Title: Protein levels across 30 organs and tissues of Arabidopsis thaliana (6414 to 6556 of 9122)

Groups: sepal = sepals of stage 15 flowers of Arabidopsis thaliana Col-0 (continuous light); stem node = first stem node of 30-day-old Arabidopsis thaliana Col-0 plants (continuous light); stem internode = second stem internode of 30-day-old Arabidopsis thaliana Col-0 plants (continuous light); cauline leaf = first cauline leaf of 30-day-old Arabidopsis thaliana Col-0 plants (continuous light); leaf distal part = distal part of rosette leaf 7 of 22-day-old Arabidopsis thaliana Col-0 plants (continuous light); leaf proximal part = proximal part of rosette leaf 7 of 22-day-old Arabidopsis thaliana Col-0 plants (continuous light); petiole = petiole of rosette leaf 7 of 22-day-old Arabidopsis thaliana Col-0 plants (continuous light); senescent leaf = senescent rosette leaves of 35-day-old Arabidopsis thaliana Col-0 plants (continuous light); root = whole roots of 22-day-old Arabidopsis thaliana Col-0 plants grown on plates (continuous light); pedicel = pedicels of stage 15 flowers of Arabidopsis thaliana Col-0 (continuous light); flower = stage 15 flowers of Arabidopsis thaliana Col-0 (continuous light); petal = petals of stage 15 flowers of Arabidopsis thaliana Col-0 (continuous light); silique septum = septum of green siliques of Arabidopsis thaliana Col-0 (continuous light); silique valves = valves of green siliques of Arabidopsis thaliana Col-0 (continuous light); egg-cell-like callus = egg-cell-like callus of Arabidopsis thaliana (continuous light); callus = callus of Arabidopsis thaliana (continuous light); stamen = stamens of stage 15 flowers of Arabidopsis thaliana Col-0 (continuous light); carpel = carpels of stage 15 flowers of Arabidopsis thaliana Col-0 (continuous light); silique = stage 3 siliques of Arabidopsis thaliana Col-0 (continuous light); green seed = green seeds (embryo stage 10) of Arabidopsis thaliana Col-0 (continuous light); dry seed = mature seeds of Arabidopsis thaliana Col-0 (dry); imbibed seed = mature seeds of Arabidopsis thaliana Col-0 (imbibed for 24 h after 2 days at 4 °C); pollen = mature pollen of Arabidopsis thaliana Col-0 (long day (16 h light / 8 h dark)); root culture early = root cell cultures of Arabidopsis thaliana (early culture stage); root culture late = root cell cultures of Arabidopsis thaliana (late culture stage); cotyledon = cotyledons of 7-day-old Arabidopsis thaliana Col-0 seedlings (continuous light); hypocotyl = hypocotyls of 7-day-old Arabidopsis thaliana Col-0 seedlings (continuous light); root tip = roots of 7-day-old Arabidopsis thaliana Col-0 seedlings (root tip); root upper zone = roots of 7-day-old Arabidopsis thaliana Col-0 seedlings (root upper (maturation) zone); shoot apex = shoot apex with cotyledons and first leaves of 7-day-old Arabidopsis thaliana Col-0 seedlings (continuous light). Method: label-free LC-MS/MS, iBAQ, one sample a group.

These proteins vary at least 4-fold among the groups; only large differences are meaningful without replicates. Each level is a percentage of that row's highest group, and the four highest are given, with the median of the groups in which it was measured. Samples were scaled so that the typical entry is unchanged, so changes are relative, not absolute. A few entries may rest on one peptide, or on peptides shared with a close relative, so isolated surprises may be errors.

  TPPI (Probable trehalose-phosphate phosphatase I)  leaf proximal part (100), cauline leaf (27), shoot apex (19), petiole (10), median of 13 (5)
  CDKF-1 (Cyclin-dependent kinase F-1)  hypocotyl (100), pollen (88), stamen (67), petal (61), median of 30 (27)
  At3g13410 (2-C-methyl-D-erythritol 4-phosphate cytidylyltransferase)  root culture late (100), root tip (82), root culture early (68), silique valves (50), median of 30 (30)
  OFUT31 (O-fucosyltransferase 31)  pollen (100), stamen (23), callus (22), flower (14), median of 30 (9)
  At4g13160 (At4g13160)  dry seed (100), imbibed seed (78), silique (12), cauline leaf (5), median of 29 (1)
  OSB4 (Protein OSB4, chloroplastic)  egg-cell-like callus (100), callus (75), root culture early (35), root culture late (26), median of 30 (6)
  AT4G169907  leaf proximal part (100), leaf distal part (90), cotyledon (72), cauline leaf (65), median of 30 (6)
  EMB175 (Pentatricopeptide repeat-containing protein At5g03800)  pollen (100), stamen (74), sepal (5), petal (3), median of 20 (<1)
  At3g22980 (Elongation factor-like 1)  egg-cell-like callus (100), root culture early (82), callus (52), root culture late (51), median of 30 (20)
  At5g56730 (Zinc protease PQQL-like)  pollen (100), green seed (32), stamen (32), silique septum (29), median of 30 (21)
  PPA4 (Soluble inorganic pyrophosphatase 4)  egg-cell-like callus (100), root culture early (85), stem internode (81), stem node (54), median of 29 (30)
  At3g36659 (Plant invertase/pectin methylesterase inhibitor superfamily protein)  pollen (100), stamen (26), flower (7), petal (3), median of 17 (1)
  At3g12860 (Nucleolar protein 56)  root culture early (100), root culture late (31), root tip (31), egg-cell-like callus (26), median of 30 (3)
  DBR1 (Lariat debranching enzyme)  root culture early (100), egg-cell-like callus (85), callus (78), imbibed seed (70), median of 30 (37)
  RPPL1 (Putative disease resistance RPP13-like protein 1)  dry seed (100), imbibed seed (48), green seed (8), leaf proximal part (5), median of 26 (<1)
  SYP43 (Syntaxin-43)  pollen (100), stem internode (37), senescent leaf (36), green seed (35), median of 30 (18)
  At1g45221 ((thale cress) hypothetical protein)  carpel (100), flower (52), silique septum (34), silique (33), median of 5 (34)
  At5g27990 (Pre-rRNA-processing protein TSR2)  root culture early (100), root (58), root upper zone (44), root tip (41), median of 30 (17)
  ISA1 (Isoamylase 1, chloroplastic)  cotyledon (100), cauline leaf (90), silique valves (78), leaf proximal part (62), median of 30 (25)
  BGLU10 (Beta-glucosidase 10)  senescent leaf (100), silique valves (62), sepal (47), silique septum (24), median of 30 (12)
  LIS (U4/U6 small nuclear ribonucleoprotein PRP4-like protein)  root culture early (100), egg-cell-like callus (91), callus (63), root culture late (52), median of 30 (27)
  SFP1 (Sugar transporter ERD6-like 17)  senescent leaf (100), hypocotyl (41), cauline leaf (39), petiole (38), median of 30 (8)
  PBC2 (Proteasome subunit beta type-3-B)  pollen (100), root culture early (84), callus (63), stamen (58), median of 30 (34)
  At4g08630 (Fas-binding factor-like protein)  pollen (100), stamen (12), leaf proximal part (7), flower (3), median of 22 (<1)
  CHX20 (Cation/H(+) antiporter 20)  petiole (100), stamen (28), sepal (15), cauline leaf (13), median of 26 (3)
  At1g61670 (Lung seven transmembrane receptor family protein)  imbibed seed (100), green seed (88), dry seed (77), silique valves (30), median of 30 (19)
  At4g18905 (Transducin/WD40 repeat-like superfamily protein)  pedicel (100), root culture early (96), dry seed (53), root upper zone (44), median of 30 (19)
  At1g10490 (RNA cytidine acetyltransferase 1)  root culture early (100), root culture late (58), egg-cell-like callus (30), root tip (28), median of 30 (6)
  At3g09570 (Lung seven transmembrane receptor family protein)  pollen (100), silique valves (79), imbibed seed (47), stamen (33), median of 30 (9)
  At1g24610 ((thale cress) hypothetical protein)  cotyledon (100), cauline leaf (67), shoot apex (63), senescent leaf (61), median of 30 (22)
  CYP710A2 (Cytochrome P450 710A2)  green seed (100), hypocotyl (56), carpel (37), root (30), median of 30 (4)
  GSTU12 (Glutathione S-transferase U12)  root culture early (100), root culture late (93), egg-cell-like callus (30), callus (27), median of 21 (1)
  CPN60B4 (Chaperonin 60 subunit beta 4, chloroplastic)  cotyledon (100), shoot apex (69), leaf distal part (45), leaf proximal part (45), median of 29 (3)
  At1g48200 (At1g48200)  root tip (100), egg-cell-like callus (83), callus (70), root culture early (57), median of 30 (22)
  WRKY25 (Probable WRKY transcription factor 25)  dry seed (100), green seed (20), silique (19), senescent leaf (14), median of 27 (4)
  UBP3 (Ubiquitin carboxyl-terminal hydrolase 3)  pollen (100), root culture late (53), stamen (53), silique valves (49), median of 30 (32)
  CML2 (Calmodulin-like protein 2)  pollen (100), stamen (11), flower (6), senescent leaf (4), median of 14 (1)
  PTAC3  shoot apex (100), cotyledon (55), leaf distal part (53), pedicel (41), median of 30 (7)
  BBD1 (Bifunctional nuclease 1)  cauline leaf (100), leaf distal part (81), leaf proximal part (70), cotyledon (53), median of 30 (16)
  ETR1 (Ethylene receptor 1)  imbibed seed (100), dry seed (46), green seed (6), senescent leaf (6), median of 29 (4)
  At1g77122 (At1g77122)  cotyledon (100), shoot apex (76), leaf proximal part (71), cauline leaf (67), median of 29 (19)
  MDN1 (Midasin)  leaf distal part (100), leaf proximal part (95), cauline leaf (88), shoot apex (69), median of 30 (11)
  HISN7 (Bifunctional phosphatase IMPL2, chloroplastic)  senescent leaf (100), root culture late (96), silique septum (88), stem node (86), median of 30 (49)
  NIFU2 (NifU-like protein 2, chloroplastic)  cotyledon (100), leaf proximal part (94), shoot apex (80), leaf distal part (52), median of 30 (14)
  At1g17490 (At1g17490/F1L3_4)  imbibed seed (100), green seed (54), egg-cell-like callus (24), stem node (21), median of 26 (4)
  ZEU1 (Thymidylate kinase)  egg-cell-like callus (100), imbibed seed (91), root culture early (70), root culture late (64), median of 30 (38)
  SCD2 (Coiled-coil domain-containing protein SCD2)  dry seed (100), imbibed seed (82), green seed (59), stem internode (46), median of 30 (22)
  At1g48840 (Heat-inducible transcription repressor (DUF639))  imbibed seed (100), dry seed (74), pedicel (7), leaf proximal part (6), median of 29 (3)
  AT4G15050  green seed (100), imbibed seed (15), dry seed (8), senescent leaf (<1), median of 19 (<1)
  MES8 (Methylesterase 8)  imbibed seed (100), dry seed (70), green seed (36), cotyledon (18), median of 29 (1)
  PEPR1 (Leucine-rich repeat receptor-like protein kinase PEPR1)  imbibed seed (100), green seed (97), silique (81), carpel (78), median of 30 (16)
  BON2 (Protein BONZAI 2)  egg-cell-like callus (100), root upper zone (73), petal (66), root tip (65), median of 30 (44)
  At2g38000 (Chaperone protein dnaJ-like protein)  silique valves (100), stamen (87), cauline leaf (66), imbibed seed (65), median of 30 (32)
  GAUT10 (Probable galacturonosyltransferase 10)  pollen (100), green seed (40), pedicel (27), stem internode (27), median of 30 (21)
  At5g11500 (NFACT RNA-binding domain-containing protein)  root culture early (100), root culture late (45), root tip (43), pollen (39), median of 30 (23)
  TPS8 (Probable alpha,alpha-trehalose-phosphate synthase [UDP-forming] 8)  egg-cell-like callus (100), pollen (74), silique valves (52), callus (45), median of 30 (17)
  At5g17165 (Late embryogenesis abundant protein At5g17165)  cotyledon (100), cauline leaf (92), leaf distal part (85), leaf proximal part (62), median of 20 (14)
  AT1G04890  pollen (100), stamen (13), flower (2), petal (1), median of 12 (<1)
  LRR-RLK (Probable leucine-rich repeat receptor-like serine/threonine-protein kinase At3g14840)  cauline leaf (100), callus (98), petiole (96), stem node (95), median of 30 (32)
  MDH3 (Malate dehydrogenase 3, cytoplasmic)  silique septum (100), stem internode (45), stem node (37), silique valves (25), median of 25 (11)
  ERD6 (Sugar transporter ERD6)  leaf proximal part (100), cotyledon (66), petiole (58), leaf distal part (58), median of 29 (12)
  PIRL8 (Plant intracellular Ras-group-related LRR protein 8)  dry seed (100), imbibed seed (64), pollen (14), carpel (3), median of 27 (1)
  DMP4 (Protein DMP4)  stamen (100), dry seed (78), petal (52), green seed (38), median of 22 (2)
  PMP  pollen (100), silique valves (88), root culture late (82), sepal (79), median of 30 (50)
  MCM6 (DNA replication licensing factor MCM6)  root culture early (100), egg-cell-like callus (95), carpel (77), root culture late (70), median of 29 (11)
  IMK3 (Probable leucine-rich repeat receptor-like protein kinase IMK3)  imbibed seed (100), dry seed (88), green seed (42), carpel (24), median of 29 (5)
  CRRSP57 (Cysteine-rich repeat secretory protein 57)  callus (100), root culture late (6), root tip (4), dry seed (3), median of 10 (2)
  MCU1 (Calcium uniporter protein 1, mitochondrial)  pollen (100), stamen (14), sepal (7), flower (6), median of 25 (2)
  PMEI10 (Pectinesterase inhibitor 10)  senescent leaf (100), silique septum (9), silique valves (5), petal (2), median of 12 (<1)
  POT3 (Potassium transporter 3)  silique septum (100), pollen (77), silique valves (64), leaf proximal part (62), median of 30 (26)
  HSP21 (Heat shock protein 21, chloroplastic)  dry seed (100), imbibed seed (62), pollen (2), egg-cell-like callus (1), median of 13 (<1)
  At3g10880 (Tropomyosin)  egg-cell-like callus (100), root culture early (16), root culture late (12), callus (11), median of 29 (2)
  NIP1-1 (Aquaporin NIP1-1)  cotyledon (100), petiole (87), leaf proximal part (81), stem internode (74), median of 26 (23)
  At4g14600 (Bet1-like protein At4g14600)  pollen (100), dry seed (56), cauline leaf (28), sepal (25), median of 28 (10)
  RH30 (DEAD-box ATP-dependent RNA helicase 30)  root culture early (100), pollen (71), root culture late (49), egg-cell-like callus (43), median of 30 (12)
  GIF1 (GRF1-interacting factor 1)  green seed (100), callus (21), dry seed (13), root upper zone (13), median of 19 (3)
  PDE338 (Protein PIGMENT DEFECTIVE 338, chloroplastic)  cotyledon (100), leaf proximal part (85), shoot apex (80), imbibed seed (73), median of 30 (21)
  At1g74460 (GDSL esterase/lipase At1g74460)  green seed (100), root upper zone (82), root tip (51), root (48), median of 30 (2)
  At1g60770 (Large ribosomal subunit protein mL101 (rPPR4))  root tip (100), root culture late (70), egg-cell-like callus (66), root culture early (65), median of 30 (21)
  At3g63260 (non-specific serine/threonine protein kinase)  silique valves (100), stem node (74), stem internode (73), silique septum (59), median of 30 (38)
  ATL29 (RING-H2 finger protein ATL29)  pollen (100), stamen (14), imbibed seed (2), petal (1), median of 9 (<1)
  At3g26700 (non-specific serine/threonine protein kinase)  silique septum (100), silique valves (47), stem internode (45), stem node (45), median of 30 (16)
  At5g10090 (Uncharacterized protein At5g10090)  pollen (100), stem internode (36), leaf distal part (29), leaf proximal part (26), median of 29 (1)
  SAD2 (Importin beta-like SAD2)  pollen (100), petiole (84), root culture early (82), root tip (80), median of 30 (53)
  STY8 (Serine/threonine-protein kinase STY8)  pollen (100), imbibed seed (58), stamen (40), dry seed (36), median of 30 (17)
  RIBA3 (Monofunctional riboflavin biosynthesis protein RIBA 3, chloroplastic)  leaf proximal part (100), cauline leaf (91), cotyledon (79), silique valves (52), median of 30 (7)
  ATP23 (Mitochondrial inner membrane protease ATP23)  pollen (100), pedicel (49), silique (42), callus (39), median of 29 (23)
  PCMP-E56 (Pentatricopeptide repeat-containing protein At1g32415, mitochondrial)  imbibed seed (100), dry seed (33), green seed (20), senescent leaf (<1), median of 11 (<1)
  RH46 (DEAD-box ATP-dependent RNA helicase 46)  egg-cell-like callus (100), green seed (57), carpel (54), silique (31), median of 30 (16)
  At5g15880 (At5g15880)  cauline leaf (100), pollen (56), shoot apex (34), silique valves (20), median of 30 (8)
  CYP89A2 (Cytochrome P450 89A2)  senescent leaf (100), imbibed seed (61), cotyledon (52), dry seed (51), median of 29 (11)
  SOBIR1 (Leucine-rich repeat receptor-like serine/threonine/tyrosine-protein kinase SOBIR1)  leaf proximal part (100), cauline leaf (53), senescent leaf (48), leaf distal part (45), median of 28 (6)
  KEA3 (K(+) efflux antiporter 3, chloroplastic)  cauline leaf (100), leaf proximal part (70), leaf distal part (52), silique septum (44), median of 29 (26)
  ECT3 (YTH domain-containing protein ECT3)  root culture early (100), root upper zone (61), root tip (61), callus (57), median of 30 (11)
  ABF3 (ABSCISIC ACID-INSENSITIVE 5-like protein 6)  callus (100), root upper zone (6), root (2), senescent leaf (2), median of 19 (<1)
  TOM7-1 (Mitochondrial import receptor subunit TOM7-1)  root culture early (100), pollen (95), callus (90), root tip (85), median of 30 (34)
  MOCS3 (Adenylyltransferase and sulfurtransferase MOCS3)  root culture early (100), egg-cell-like callus (68), callus (60), root culture late (57), median of 30 (33)
  UGT91B1 (UDP-glycosyltransferase 91B1)  imbibed seed (100), dry seed (47), cotyledon (11), silique (3), median of 23 (<1)
  At4g03020 (Transducin family protein)  green seed (100), imbibed seed (96), petiole (80), stamen (72), median of 30 (44)
  AL3 (PHD finger protein ALFIN-LIKE 3)  imbibed seed (100), egg-cell-like callus (93), flower (85), petal (79), median of 30 (51)
  At1g13130 (At1g13130)  silique septum (100), stamen (91), pollen (38), green seed (35), median of 30 (6)
  AT5G09840  root culture early (100), egg-cell-like callus (67), root culture late (40), root tip (36), median of 30 (7)
  At2g20330 (At2g20330/F11A3.12)  root culture early (100), callus (84), root culture late (83), egg-cell-like callus (75), median of 30 (34)
  VPS2.1 (Vacuolar protein sorting-associated protein 2 homolog 1)  pedicel (100), stem internode (93), dry seed (82), pollen (71), median of 30 (11)
  RZ1C (Glycine-rich RNA-binding protein RZ1C)  root culture late (100), root culture early (93), callus (83), green seed (67), median of 30 (35)
  4CL4 (4-coumarate--CoA ligase 4)  green seed (100), stem node (48), silique septum (42), stem internode (41), median of 29 (5)
  SR (Serine racemase)  egg-cell-like callus (100), imbibed seed (93), leaf proximal part (49), cauline leaf (45), median of 30 (21)
  TOM2A (Tobamovirus multiplication protein 2A)  pollen (100), dry seed (73), imbibed seed (64), cotyledon (59), median of 30 (32)
  VPS35C (Vacuolar protein sorting-associated protein 35C)  imbibed seed (100), dry seed (67), root culture late (67), egg-cell-like callus (55), median of 30 (34)
  TFIIS (Transcription elongation factor TFIIS)  root culture early (100), carpel (72), callus (69), root culture late (68), median of 30 (32)
  AT1G14185  root tip (100), root upper zone (30), root (29), dry seed (6), median of 23 (<1)
  OTU5 (OVARIAN TUMOR DOMAIN-containing deubiquitinating enzyme 5)  root culture early (100), pollen (88), callus (83), leaf distal part (75), median of 30 (38)
  AT5G54940  silique septum (100), leaf proximal part (52), stamen (49), sepal (47), median of 30 (25)
  XTH22 (Xyloglucan endotransglucosylase/hydrolase protein 22)  egg-cell-like callus (100), silique valves (94), senescent leaf (81), root culture early (80), median of 30 (12)
  At3g19240 (Dem protein)  dry seed (100), green seed (84), pollen (81), imbibed seed (76), median of 30 (37)
  OHP1 (Light-harvesting complex-like protein OHP1, chloroplastic)  cotyledon (100), cauline leaf (81), leaf distal part (57), leaf proximal part (51), median of 20 (17)
  PAE9 (Pectin acetylesterase 9)  silique valves (100), silique septum (86), petal (49), stamen (38), median of 30 (12)
  IP5P1 (Type I inositol polyphosphate 5-phosphatase 1)  green seed (100), silique valves (11), egg-cell-like callus (9), silique septum (7), median of 30 (4)
  ATG7 (Ubiquitin-like modifier-activating enzyme atg7)  silique valves (100), silique septum (95), senescent leaf (62), petal (57), median of 30 (30)
  NADK3 (NADH kinase)  pollen (100), imbibed seed (68), stem node (39), cauline leaf (39), median of 30 (22)
  OPS (Protein OCTOPUS)  dry seed (100), egg-cell-like callus (27), senescent leaf (11), callus (10), median of 26 (2)
  At4g03150 (Uncharacterized protein)  cotyledon (100), leaf distal part (67), shoot apex (64), cauline leaf (52), median of 28 (9)
  RGLG4 (E3 ubiquitin-protein ligase RGLG4)  dry seed (100), imbibed seed (90), cauline leaf (88), senescent leaf (84), median of 30 (35)
  At2g31240 (Putative kinesin light chain)  senescent leaf (100), leaf proximal part (82), cotyledon (64), leaf distal part (61), median of 30 (10)
  VPS37-1 (Vacuolar protein-sorting-associated protein 37 homolog 1)  pollen (100), dry seed (34), stamen (26), imbibed seed (19), median of 30 (9)
  IBL1 (Transcription factor IBH1-like 1)  petal (100), stamen (70), hypocotyl (40), sepal (25), median of 14 (3)
  BOLA1 (Protein BOLA1, chloroplastic)  cotyledon (100), root culture late (92), root culture early (92), shoot apex (80), median of 30 (37)
  At5g37070 ((thale cress) hypothetical protein)  senescent leaf (100), cauline leaf (15), silique valves (15), green seed (14), median of 29 (6)
  At1g05720 (Selenoprotein F)  pollen (100), stamen (77), silique (76), pedicel (75), median of 30 (29)
  GATC (Glutamyl-tRNA(Gln) amidotransferase subunit C, chloroplastic/mitochondrial)  cotyledon (100), cauline leaf (71), pedicel (67), leaf distal part (59), median of 30 (17)
  XTH8 (Probable xyloglucan endotransglucosylase/hydrolase protein 8)  petiole (100), root tip (57), petal (46), leaf distal part (46), median of 29 (14)
  VTL5 (Vacuolar iron transporter homolog 2.1)  root tip (100), root (36), root upper zone (33), hypocotyl (2), median of 11 (1)
  PNM1 (Small ribosomal subunit protein mL104 (rPPR9))  root upper zone (100), root culture early (98), root tip (97), callus (95), median of 30 (29)
  KCS19 (3-ketoacyl-CoA synthase 19)  shoot apex (100), cotyledon (83), hypocotyl (76), carpel (66), median of 28 (1)
  At4g13500 (At4g13500)  cotyledon (100), cauline leaf (67), silique valves (64), shoot apex (58), median of 22 (16)
  AT1G45688  leaf distal part (100), cotyledon (83), silique valves (76), shoot apex (70), median of 30 (32)
  IPK2a (Inositol polyphosphate multikinase alpha)  egg-cell-like callus (100), cotyledon (94), hypocotyl (70), root culture late (68), median of 30 (38)
  At5g55270 (KIB1-4 beta-propeller domain-containing protein)  root culture early (100), root culture late (51), egg-cell-like callus (16), pedicel (2), median of 12 (<1)
  CESA3 (Cellulose synthase A catalytic subunit 3 [UDP-forming])  leaf distal part (100), petiole (94), pedicel (86), root tip (79), median of 30 (31)
  RH14 (DEAD-box ATP-dependent RNA helicase 14)  root culture early (100), root tip (69), root upper zone (56), carpel (51), median of 30 (32)
  PME1 (Pectinesterase 1)  pedicel (100), root culture early (75), petal (72), root culture late (67), median of 30 (27)
  At1g67390 (Putative F-box protein At1g67390)  leaf distal part (100), petiole (54), cotyledon (51), root tip (34), median of 23 (3)
  NBR1 (Protein NBR1 homolog)  imbibed seed (100), dry seed (65), pollen (54), egg-cell-like callus (45), median of 30 (18)